Title: TG 18:2_18:3_18:3

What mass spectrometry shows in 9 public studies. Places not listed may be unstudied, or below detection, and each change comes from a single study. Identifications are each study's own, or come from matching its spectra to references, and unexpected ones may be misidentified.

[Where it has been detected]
* root (Arabidopsis thaliana): 2 studies
* shoot (Arabidopsis thaliana): 2 studies
* seed (Arabidopsis thaliana): 1 study
* blood plasma (Mus musculus): 1 study
* liver (Mus musculus): 1 study
* colon contents (Mus musculus): 1 study
* colon contents (Mus musculus with Trichinella spiralis): 1 study
* larva (Thitarodes xiaojinensis): 1 study
* larva (Thitarodes xiaojinensis with Ophiocordyceps sinensis): 1 study
* berry (Vitis vinifera): 1 study
* leaf (Zea mays): 1 study